## PG 36:1

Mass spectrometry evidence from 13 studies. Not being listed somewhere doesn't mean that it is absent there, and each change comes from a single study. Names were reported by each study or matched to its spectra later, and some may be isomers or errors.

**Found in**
- blood plasma (Homo sapiens); 2 studies
- MDA-MB-468 cells (Homo sapiens); 1 study
- skeletal muscle (Homo sapiens); 1 study
- heart left ventricle (Homo sapiens); 1 study
- THP-1 macrophages (Homo sapiens); 1 study
- esophageal squamous cell carcinoma cells (Homo sapiens); 1 study
- gastrocnemius muscle (Mus musculus); 1 study
- C2C12 cells (Mus musculus); 1 study
- heart (Mus musculus); 1 study
- inner ear (Mus musculus); 1 study
- brown adipose tissue (Mus musculus); 1 study
- liver (Mus musculus); 1 study